== Metabolites of Saccharomyces cerevisiae reference strain BY4743 (negative-mode LC-MS) ==

Cells of the diploid laboratory yeast strain BY4743 were extracted with organic solvent and profiled by untargeted reversed-phase LC-MS in negative ion mode. BY4743 derives from S288C and is the parental background of the yeast deletion collection; it carries several auxotrophic marker deletions (such as his3, leu2 and ura3). Here it is the wild-type control for a set of aging-associated deletion strains.

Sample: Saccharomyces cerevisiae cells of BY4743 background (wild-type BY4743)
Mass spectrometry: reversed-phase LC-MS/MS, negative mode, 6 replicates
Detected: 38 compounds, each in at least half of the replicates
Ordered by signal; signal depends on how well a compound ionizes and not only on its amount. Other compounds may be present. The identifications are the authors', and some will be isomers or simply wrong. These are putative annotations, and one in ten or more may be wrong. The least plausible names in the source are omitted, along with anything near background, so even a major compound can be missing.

Palmitoleic acid
LPE 18:1
LPC 18:1
LPE 16:0
2-Isopropylmalic acid
Tryptophan
Phenylalanine
Glutathione
Orotic acid
Citric acid
LPC 16:0
Histidine
Arginine
Aspartic acid
Succinic acid
Glucose
Pantothenic acid
Glutamic acid
Uridine
Tyrosine
ADP
Fructose 1,6-bisphosphate
GMP
Phenyllactic acid
UMP
UDP-glucose
Saccharopine
gamma-Glu-Leu
Malic acid
Leucine
Carbamoylaspartic acid
2-Hydroxyisocaproic acid
Glucose 1-phosphate
Threonine
S-Adenosylhomocysteine
Proline
Adenine
4-Hydroxyphenylpyruvic acid

Lysophospholipids (LPE and LPC species) and palmitoleic acid rank near the top, alongside glutathione, aromatic amino acids and 2-isopropylmalic acid, an intermediate of leucine biosynthesis. Orotic acid and carbamoylaspartic acid, both from the pyrimidine synthesis route, are also detected.